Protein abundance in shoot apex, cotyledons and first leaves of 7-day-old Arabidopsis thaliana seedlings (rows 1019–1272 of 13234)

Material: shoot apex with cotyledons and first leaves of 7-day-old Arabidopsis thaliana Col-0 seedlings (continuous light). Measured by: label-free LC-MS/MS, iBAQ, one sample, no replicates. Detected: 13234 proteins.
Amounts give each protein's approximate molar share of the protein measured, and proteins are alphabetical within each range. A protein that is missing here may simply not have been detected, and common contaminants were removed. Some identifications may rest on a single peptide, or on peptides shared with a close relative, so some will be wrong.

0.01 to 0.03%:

| gene name | name |
| --- | --- |
| ABCG36 | ABC transporter G family member 36 |
| ABCI7 | Protein ABCI7, chloroplastic |
| ACO4 | 1-aminocyclopropane-1-carboxylate oxidase 4 |
| ADF2 | Actin-depolymerizing factor 2 |
| AER | NADPH-dependent oxidoreductase 2-alkenal reductase |
| AHASS1 | Acetolactate synthase small subunit 1, chloroplastic |
| AHB2 | Anaerobic nitrite reductase AHB2 |
| AIG2B | Protein AIG2 B |
| AIM1 | Peroxisomal fatty acid beta-oxidation multifunctional protein AIM1 |
| AIP1-2 | Actin-interacting protein 1-2 |
| ALDH5F1 | Succinate-semialdehyde dehydrogenase, mitochondrial |
| ALY2 | THO complex subunit 4B |
| APA1 | Aspartic proteinase A1 |
| APM1 | Aminopeptidase M1 |
| APXT | L-ascorbate peroxidase T, chloroplastic |
| ASE2 | Amidophosphoribosyltransferase 2, chloroplastic |
| ASP3 | Aspartate aminotransferase 3, chloroplastic |
| At1g01170 | (thale cress) hypothetical protein |
| At1g08110 | Lactoylglutathione lyase |
| At1g10590 | At1g10590/F20B24_1 |
| At1g12010 | 1-aminocyclopropane-1-carboxylate oxidase 3 |
| At1g12230 | transaldolase |
| At1g15320 | Seed dormancy control protein |
| At1g18070 | T10F20.8 protein |
| At1g20050 | Probable 3-beta-hydroxysteroid-Delta(8),Delta(7)-isomerase |
| At1g29470 | Probable methyltransferase PMT24 |
| At1g33040 | Nascent polypeptide-associated complex subunit alpha-like protein 5 |
| At1g49750 | At1g49750 |
| At1g52360 | Coatomer subunit beta'-2 |
| At1g54500 | At1g54500/F20D21_31 |
| At1g54690 | Probable histone H2AXb |
| AT1G56050 |  |
| At1g62020 | Coatomer subunit alpha-1 |
| AT1G70770 |  |
| At1g70820 | phosphoglucomutase (alpha-D-glucose-1,6-bisphosphate-dependent) |
| AT1G74910 |  |
| At1g77710 | Ubiquitin-fold modifier 1 |
| AT2G04039 |  |
| At2g21870 | Probable ATP synthase 24 kDa subunit, mitochondrial |
| At2g29340 | Tropinone reductase homolog At2g29340 |
| At2g30695 | peptidylprolyl isomerase |
| At2g32520 | Alpha/beta-Hydrolases superfamily protein |
| At2g33210 | Chaperonin CPN60-like 1, mitochondrial |
| At2g36580 | Pyruvate kinase |
| At2g40290 | Eukaryotic translation initiation factor 2 subunit alpha homolog |
| At2g44050 | 6,7-dimethyl-8-ribityllumazine synthase, chloroplastic |
| At3g02200 | Eukaryotic translation initiation factor 3 subunit M |
| At3g05900 | Uncharacterized protein |
| AT3G07480 |  |
| AT3G23700 |  |
| At3g29185 | Uncharacterized protein At3g29185 |
| At3g43540 | Initiation factor 4F subunit (DUF1350) |
| At3g51140 | DnaJ (DUF3353) |
| At3g52300 | ATP synthase subunit d, mitochondrial |
| At3g56130 | Lipoyl-binding domain-containing protein |
| At4g10300 | (S)-ureidoglycine aminohydrolase cupin domain-containing protein |
| At4g22670 | FAM10 family protein At4g22670 |
| At4g31340 | Uncharacterized protein At4g31340 |
| At4g31530 | NAD(P)-binding domain-containing protein |
| At4g38220 | N-acyl-aliphatic-L-amino acid amidohydrolase |
| AT4G39960 |  |
| At5g09550 | Guanosine nucleotide diphosphate dissociation inhibitor At5g09550 |
| At5g13030 | Selenoprotein O |
| AT5G16660 |  |
| At5g19140 | (thale cress) hypothetical protein |
| At5g19440 | NAD-dependent epimerase/dehydratase domain-containing protein |
| At5g20060 | Alpha/beta-Hydrolases superfamily protein |
| At5g24690 | Uncharacterized protein At5g24690 |
| AT5G41970 |  |
| At5g43830 | DUF3700 domain-containing protein |
| At5g44320 | Eukaryotic translation initiation factor 3 subunit D |
| At5g48480 | Uncharacterized protein At5g48480 |
| ATHX | Thioredoxin X, chloroplastic |
| BGLU18 | Beta-D-glucopyranosyl abscisate beta-glucosidase |
| BOLA4 | Protein BOLA4, chloroplastic/mitochondrial |
| BXL4 | Beta-D-xylosidase 4 |
| CAD7 | Cinnamyl alcohol dehydrogenase 7 |
| CAP1 | Cyclase-associated protein 1 |
| CBF5 | H/ACA ribonucleoprotein complex subunit 4 |
| CER2 | Protein ECERIFERUM 2 |
| CHI3 | Probable chalcone--flavanone isomerase 3 |
| CJD1 | Protein CHLOROPLAST J-LIKE DOMAIN 1, chloroplastic |
| CLPC2 | Chaperone protein ClpC2, chloroplastic |
| CLPT2 | ATP-dependent Clp protease ATP-binding subunit CLPT2, chloroplastic |
| CML13 | Probable calcium-binding protein CML13 |
| COX2 | Cytochrome c oxidase subunit 2 |
| CP12-2 | Calvin cycle protein CP12-2, chloroplastic |
| CPN10-1 | 10 kDa chaperonin 1, chloroplastic |
| CSY4 | Citrate synthase 4, mitochondrial |
| CYP73A5 | Trans-cinnamate 4-monooxygenase |
| CYS1 | Cysteine proteinase inhibitor 1 |
| CYTC-1 | Cytochrome c-1 |
| DHQS | 3-dehydroquinate synthase, chloroplastic |
| DHS1 | Phospho-2-dehydro-3-deoxyheptonate aldolase 1, chloroplastic |
| DRP1A | Phragmoplastin DRP1A |
| ECR | Very-long-chain enoyl-CoA reductase |
| EIF4A3 | Eukaryotic initiation factor 4A-III homolog |
| EIF6-2 | Eukaryotic translation initiation factor 6-2 |
| EMB1027 | Arginine--tRNA ligase, chloroplastic/mitochondrial |
| EMB2761 | Threonine--tRNA ligase, chloroplastic/mitochondrial 2 |
| EMB3004 | Bifunctional 3-dehydroquinate dehydratase/shikimate dehydrogenase, chloroplastic |
| EMB86 | Alanine--tRNA ligase, chloroplastic/mitochondrial |
| ERF1-2 | Eukaryotic peptide chain release factor subunit 1-2 |
| FAB2 | Stearoyl-[acyl-carrier-protein] 9-desaturase 7, chloroplastic |
| FAD6 | Omega-6 fatty acid desaturase, chloroplastic |
| FAP1 | Fatty-acid-binding protein 1 |
| FDC2 | Ferredoxin C 2, chloroplastic |
| FKBP17-2 | Peptidyl-prolyl cis-trans isomerase FKBP17-2, chloroplastic |
| FLA9 | Fasciclin-like arabinogalactan protein 9 |
| FTSZ1 | Cell division protein FtsZ homolog 1, chloroplastic |
| FUM1 | Fumarate hydratase 1, mitochondrial |
| GAL1 | Galactokinase |
| GATB | Glutamyl-tRNA(Gln) amidotransferase subunit B, chloroplastic/mitochondrial |
| GBSS1 | Granule-bound starch synthase 1, chloroplastic/amyloplastic |
| gpmA2 | 2,3-bisphosphoglycerate-dependent phosphoglycerate mutase 2 |
| GPX2 | Probable glutathione peroxidase 2 |
| GRF1 | 14-3-3-like protein GF14 chi |
| GRF10 | 14-3-3-like protein GF14 epsilon |
| GRF2 | 14-3-3-like protein GF14 omega |
| GRF3 | 14-3-3-like protein GF14 psi |
| GRF6 | 14-3-3-like protein G-BOX factor 14 lambda |
| GRF7 | 14-3-3-like protein GF14 nu |
| GRXC4 | Glutaredoxin-C4 |
| GSH2 | Glutathione synthetase, chloroplastic |
| GSTF2 | Glutathione S-transferase F2 |
| GWD3 | Phosphoglucan, water dikinase, chloroplastic |
| HCF173 | Protein HIGH CHLOROPHYLL FLUORESCENCE PHENOTYPE 173, chloroplastic |
| HDT3 | Histone deacetylase HDT3 |
| HOP1 | Hsp70-Hsp90 organizing protein 1 |
| HOP2 | Hsp70-Hsp90 organizing protein 2 |
| HSP70-10 | Heat shock 70 kDa protein 10, mitochondrial |
| IAR4 | Pyruvate dehydrogenase E1 component subunit alpha-2, mitochondrial |
| IMPA2 | Importin subunit alpha-2 |
| IPMS2 | 2-isopropylmalate synthase 2, chloroplastic |
| IPS1 | Inositol-3-phosphate synthase isozyme 1 |
| ISPE | 4-diphosphocytidyl-2-C-methyl-D-erythritol kinase, chloroplastic |
| KAB1 | Probable voltage-gated potassium channel subunit beta |
| KCR1 | Very-long-chain 3-oxoacyl-CoA reductase 1 |
| LACS9 | Long chain acyl-CoA synthetase 9, chloroplastic |
| LEC | Lectin-like protein LEC |
| LOG8 | Cytokinin riboside 5'-monophosphate phosphoribohydrolase LOG8 |
| LPA3 | Protein LPA3 |
| LRX4 | Leucine-rich repeat extensin-like protein 4 |
| LTL1 | GDSL esterase/lipase LTL1 |
| LYM1 | LysM domain-containing GPI-anchored protein 1 |
| MCM4 | DNA replication licensing factor MCM4 |
| MDAR2 | Monodehydroascorbate reductase 2 |
| MORF9 | Multiple organellar RNA editing factor 9, chloroplastic |
| NAA15 | N-terminal acetyltransferase A complex auxiliary subunit NAA15 |
| NAD7 | NADH dehydrogenase [ubiquinone] iron-sulfur protein 2 |
| NAP1;1 | Nucleosome assembly protein 1;1 |
| NCL | Sodium/calcium exchanger NCL |
| ndhM | NAD(P)H-quinone oxidoreductase subunit M, chloroplastic |
| ndhU | NAD(P)H-quinone oxidoreductase subunit U, chloroplastic |
| NIFU1 | NifU-like protein 1, chloroplastic |
| NIT3 | Nitrilase 3 |
| NMT1 | Phosphoethanolamine N-methyltransferase 1 |
| NMT3 | Phosphoethanolamine N-methyltransferase 3 |
| NUCL1 | Nucleolin 1 |
| OEP163 | Outer envelope pore protein 16-3, chloroplastic/mitochondrial |
| OOP | Organellar oligopeptidase A, chloroplastic/mitochondrial |
| OSCA3.1 | Hyperosmolality-gated Ca2+ permeable channel 3.1 |
| OST48 | Dolichyl-diphosphooligosaccharide--protein glycosyltransferase 48 kDa subunit |
| OVA6 | Proline--tRNA ligase, chloroplastic/mitochondrial |
| PAA2 | Proteasome subunit alpha type-6-B |
| PAB | Protein IN CHLOROPLAST ATPASE BIOGENESIS, chloroplastic |
| PAC1 | Proteasome subunit alpha type-4-A |
| PAE7 | Pectin acetylesterase 7 |
| PAP1 | Probable plastid-lipid-associated protein 1, chloroplastic |
| PAP4 | Probable plastid-lipid-associated protein 4, chloroplastic |
| PATL4 | Patellin-4 |
| PBC1 | Proteasome subunit beta type-3-A |
| PDCB1 | PLASMODESMATA CALLOSE-BINDING PROTEIN 1 |
| PDF1B | Peptide deformylase 1B, chloroplastic/mitochondrial |
| PDIL2-3 | Protein disulfide-isomerase 2-3 |
| PDS | 15-cis-phytoene desaturase, chloroplastic/chromoplastic |
| PFP-ALPHA1 | Pyrophosphate--fructose 6-phosphate 1-phosphotransferase subunit alpha 1 |
| PFP-BETA1 | Pyrophosphate--fructose 6-phosphate 1-phosphotransferase subunit beta 1 |
| PIN1 | Peptidyl-prolyl cis-trans isomerase Pin1 |
| PIP1-5 | Probable aquaporin PIP1-5 |
| PMD2 | Peroxisomal and mitochondrial division factor 2 |
| PNSL1 | Photosynthetic NDH subunit of lumenal location 1, chloroplastic |
| PPD6 | PsbP domain-containing protein 6, chloroplastic |
| PRS4 | Ribose-phosphate pyrophosphokinase 4 |
| PYL1 | Abscisic acid receptor PYL1 |
| RABC1 | Ras-related protein RABC1 |
| RABD2B | Ras-related protein RABD2b |
| RABG3F | Ras-related protein RABG3f |
| RAD23D | Ubiquitin receptor RAD23d |
| RAD52-2 | DNA repair RAD52-like protein 2, chloroplastic |
| RAF1.2 | Rubisco accumulation factor 1.2, chloroplastic |
| RBG8 | Glycine-rich RNA-binding protein 8 |
| RCCR | Red chlorophyll catabolite reductase, chloroplastic |
| RGGB | RGG repeats nuclear RNA binding protein B |
| RH11 | DEAD-box ATP-dependent RNA helicase 11 |
| RH38 | DEAD-box ATP-dependent RNA helicase 38 |
| RHM1 | Trifunctional UDP-glucose 4,6-dehydratase/UDP-4-keto-6-deoxy-D-glucose 3,5-epimerase/UDP-4-keto-L-rhamnose-reductase RHM1 |
| RHM2 | Trifunctional UDP-glucose 4,6-dehydratase/UDP-4-keto-6-deoxy-D-glucose 3,5-epimerase/UDP-4-keto-L-rhamnose-reductase RHM2 |
| RHON1 | Rho-N domain-containing protein 1, chloroplastic |
| RPL13D | Large ribosomal subunit protein eL13x |
| RPL19C | Large ribosomal subunit protein eL19y |
| RPL35B | Large ribosomal subunit protein uL29y |
| RPL7AA | Large ribosomal subunit protein eL8z |
| RPN10 | 26S proteasome non-ATPase regulatory subunit 4 homolog |
| RPN2 | Dolichyl-diphosphooligosaccharide--protein glycosyltransferase subunit 2 |
| RPN8A | 26S proteasome non-ATPase regulatory subunit 7 homolog A |
| RPP1B | Large ribosomal subunit protein P1z |
| RPS15D | Small ribosomal subunit protein uS19x |
| RPS19C | Small ribosomal subunit protein eS19x |
| RPS21C | Small ribosomal subunit protein eS21y |
| RPS31 | Small ribosomal subunit protein bTHXc |
| RPT4A | 26S proteasome regulatory subunit 10B homolog A |
| SBE2.2 | 1,4-alpha-glucan-branching enzyme 2-2, chloroplastic/amyloplastic |
| SBP1 | Selenium-binding protein 1 |
| SCP2 | Sterol carrier protein 2 |
| SDF2 | Stromal cell-derived factor 2-like protein |
| SDH1-1 | Succinate dehydrogenase [ubiquinone] flavoprotein subunit 1, mitochondrial |
| SDH2-1 | Succinate dehydrogenase [ubiquinone] iron-sulfur subunit 1, mitochondrial |
| SMT1 | Cycloartenol-C-24-methyltransferase |
| SMT2 | 24-methylenesterol C-methyltransferase 2 |
| SOQ1 | Protein SUPPRESSOR OF QUENCHING 1, chloroplastic |
| SPDSYN2 | Spermidine synthase 2 |
| SPP2 | Probable sucrose-phosphatase 2 |
| SR34 | Serine/arginine-rich-splicing factor SR34 |
| STR1 | Thiosulfate/3-mercaptopyruvate sulfurtransferase 1, mitochondrial |
| SYT1 | Synaptotagmin-1 |
| TGD5 | Protein TRIGALACTOSYLDIACYLGLYCEROL 5, chloroplastic |
| THIC | Phosphomethylpyrimidine synthase, chloroplastic |
| TIF3E1 | Eukaryotic translation initiation factor 3 subunit E |
| TIF3H1 | Eukaryotic translation initiation factor 3 subunit H |
| TIF4A-2 | Eukaryotic initiation factor 4A-2 |
| TMN9 | Transmembrane 9 superfamily member 9 |
| TOC159 | Translocase of chloroplast 159, chloroplastic |
| TSA1 | Tryptophan synthase alpha chain, chloroplastic |
| TSB2 | Tryptophan synthase beta chain 2, chloroplastic |
| TUBB7 | Tubulin beta-7 chain |
| UBC36 | Ubiquitin-conjugating enzyme E2 36 |
| UBP1C | Oligouridylate-binding protein 1C |
| UCRQ-2 | Cytochrome b-c1 complex subunit 8-2, mitochondrial |
| UGP2 | UTP--glucose-1-phosphate uridylyltransferase 2 |
| UGT74B1 | UDP-glycosyltransferase 74B1 |
| UGT88A1 | UDP-glycosyltransferase 88A1 |
| UMK3 | UMP-CMP kinase 3 |
| UXS3 | UDP-glucuronic acid decarboxylase 3 |
| VAMP721 | Vesicle-associated membrane protein 721 |
| VDE1 | Violaxanthin de-epoxidase, chloroplastic |
| VHA-a3 | V-type proton ATPase subunit a3 |
| VHA-d2 | V-type proton ATPase subunit d2 |
| VHA-H | V-type proton ATPase subunit H |
| WHY3 | Single-stranded DNA-binding protein WHY3, chloroplastic |
| Y14 | RNA-binding protein Y14 |
| Y3IP1 | Ycf3-interacting protein 1, chloroplastic |
| YCF37 |  |
| ZEP | Zeaxanthin epoxidase, chloroplastic |